**2-Oxoglutaramic acid**

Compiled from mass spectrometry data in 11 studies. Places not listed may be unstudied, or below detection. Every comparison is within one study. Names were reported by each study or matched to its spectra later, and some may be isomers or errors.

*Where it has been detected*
  blood plasma (Homo sapiens)	4 studies
  Ramos cells (Homo sapiens)	1 study
  feces (Homo sapiens)	1 study
  blood plasma (Mus musculus)	1 study
  skeletal muscle (Mus musculus)	1 study
  blood serum (Mus musculus)	1 study
  embryonic stem cells (Mus musculus)	1 study
  blood serum (Rattus norvegicus)	1 study
  heart (Sus scrofa)	1 study